Metabolites detected in mouse bone marrow monocytes by negative-mode LC-MS

Bone marrow monocytes, the precursors of bone-resorbing osteoclasts, were collected from female C57BL/6J mice. The cells were taken from non-adherent marrow cells by density-gradient centrifugation. The mice had undergone sham surgery or removal of the ovaries, a standard model of postmenopausal bone loss, and then received vehicle or the glutaminase inhibitor CB-839 (telaglenastat) for eight weeks. Methanol extracts of the cells were profiled by untargeted LC-MS in negative ion mode.

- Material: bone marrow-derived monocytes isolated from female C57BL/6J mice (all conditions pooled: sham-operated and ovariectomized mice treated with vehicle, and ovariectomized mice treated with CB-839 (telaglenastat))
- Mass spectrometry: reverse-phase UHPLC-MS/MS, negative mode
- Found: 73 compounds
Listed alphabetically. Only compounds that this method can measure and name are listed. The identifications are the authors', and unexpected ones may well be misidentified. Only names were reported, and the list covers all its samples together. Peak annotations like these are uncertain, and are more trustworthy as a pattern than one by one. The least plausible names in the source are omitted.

- 2'-Deoxyinosine
- 6-Phosphogluconic acid
- 9,10-DiHOME
- ADP
- ADP-ribose
- Adrenic acid
- AMP
- Arachidonic acid
- Asparagine
- Aspartic acid
- CAR 16:0
- CDP
- Cholesterol sulfate
- Citric acid
- CMP
- Deoxycytidine
- Docosahexaenoic acid
- Docosapentaenoic acid
- EPA
- FA 20:1
- FA 20:2
- FA 22:5
- FAD
- FMN
- gamma-Glu-Leu
- GDP
- Gluconic acid
- Glucose 6-phosphate
- Glutamic acid
- Glutamine
- Glutathione
- Glutathione disulfide
- Glyceric acid
- Glycerol 3-phosphate
- GMP
- Guanosine
- Lauric acid
- LPC 16:0
- LPC 16:1
- LPC 18:0
- LPC 18:1
- LPC 18:2
- LPC 20:3
- LPC 20:4
- LPE 16:0
- LPE 18:0
- LPE 20:4
- LPI 16:0
- LPS 18:1
- Malic acid
- N-Acetylalanine
- N-Acetylglutamic acid
- N-Acetylneuraminic acid
- N-Glycolylneuraminic acid
- N6-Acetyllysine
- Ornithine
- Palmitic acid
- Pantothenic acid
- Pentadecanoic acid
- Phosphoethanolamine
- Pseudouridine
- Pyroglutamic acid
- Riboflavin
- Serine
- Stearic acid
- Taurine
- Threonine
- Thymidine
- UMP
- Uric acid
- Uridine
- Xanthine
- Xanthosine

Glutamine, glutamate, glutathione and its disulfide are all present, so the substrate and products of glutaminase-linked metabolism are covered, together with citric acid cycle acids such as citrate and malate. Both forms of sialic acid, N-acetyl- and N-glycolylneuraminic acid, are listed; mice, unlike humans, can make the glycolyl form. The list also holds many lysophospholipids and long-chain fatty acids. Names only are reported, with all groups combined.